Serum metabolites of healthy neonatal mice, negative-mode LC-MS

Blood serum was taken from 13-day-old mouse pups that had received oral saline for nine days with no other treatment. These pups were the healthy controls in a study of experimental necrotizing enterocolitis (NEC), an inflammatory and necrotic disease of the newborn intestine. Metabolites were profiled by untargeted reverse-phase LC-MS in negative ion mode.

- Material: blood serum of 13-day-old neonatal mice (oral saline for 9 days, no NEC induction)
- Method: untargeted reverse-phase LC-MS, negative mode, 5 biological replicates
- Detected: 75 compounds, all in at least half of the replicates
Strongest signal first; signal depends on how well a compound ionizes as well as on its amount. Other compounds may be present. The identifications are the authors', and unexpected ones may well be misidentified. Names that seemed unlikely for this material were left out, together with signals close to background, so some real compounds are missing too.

| rank | name |
| --- | --- |
| 1 | 12-HETE |
| 2 | LPC 18:2 |
| 3 | LPE 18:2 |
| 4 | LPE 20:4 |
| 5 | LPE 22:6 |
| 6 | LPC 22:6 |
| 7 | Indoxyl sulfate |
| 8 | LPE 18:0 |
| 9 | LPC 20:4 |
| 10 | PI 38:4 |
| 11 | LPE 16:0 |
| 12 | PE P-16:0/22:6 |
| 13 | Tryptophan |
| 14 | LPC 20:3 |
| 15 | PE P-16:0/20:4 |
| 16 | Indolelactic acid |
| 17 | Isocitric acid |
| 18 | PI 36:4 |
| 19 | Xanthine |
| 20 | 9,10-DiHOME |
| 21 | PE 18:0_18:2 |
| 22 | LPE 18:1 |
| 23 | Taurine |
| 24 | Glu-Ile |
| 25 | 4-Hydroxyphenyllactic acid |
| 26 | PC 38:3 |
| 27 | Phenol sulfate |
| 28 | PI 16:0_22:6 |
| 29 | PE 36:4 |
| 30 | PC 40:6 |
| 31 | Glutamine |
| 32 | 2-Hydroxy-3-methylbutyric acid |
| 33 | Phenylalanine |
| 34 | Cholesterol sulfate |
| 35 | 2-Hydroxyisocaproic acid |
| 36 | Malic acid |
| 37 | Glutamic acid |
| 38 | PI 18:0_22:6 |
| 39 | Phenyllactic acid |
| 40 | Glu-Tyr |
| 41 | Allantoin |
| 42 | Isovalerylglycine |
| 43 | PE 38:6 |
| 44 | Xanthosine |
| 45 | Uridine |
| 46 | PE 38:5 |
| 47 | Azelaic acid |
| 48 | Phenylacetylglycine |
| 49 | Glycerol 3-phosphate |
| 50 | Tetradecanedioic acid |
| 51 | Hexadecanedioic acid |
| 52 | Thymidine |
| 53 | Suberic acid |
| 54 | Glu-Val |
| 55 | N-Acetylphenylalanine |
| 56 | p-Cresol sulfate |
| 57 | Citrulline |
| 58 | Deoxyuridine |
| 59 | 3-Hydroxy-3-methylglutaric acid |
| 60 | Inositol |
| 61 | Dodecanedioic acid |
| 62 | Threonic acid |
| 63 | Glucose |
| 64 | 4-Pyridoxic acid |
| 65 | Chenodeoxycholic acid |
| 66 | N-Acetyltyrosine |
| 67 | Inosine |
| 68 | Aspartic acid |
| 69 | Biotin |
| 70 | Riboflavin |
| 71 | Capryloylglycine |
| 72 | N-Acetylglutamic acid |
| 73 | N-Acetylaspartic acid |
| 74 | Xanthurenic acid |
| 75 | alpha-Muricholic acid |

Lysophosphatidylcholines and lysophosphatidylethanolamines carrying 18:2, 20:4 and 22:6 chains make up much of the top of the list. 12-HETE ranks first, which fits serum: platelets make this eicosanoid in large amounts while blood clots. Gut-microbial products such as indoxyl sulfate, phenol sulfate and p-cresol sulfate are also detected.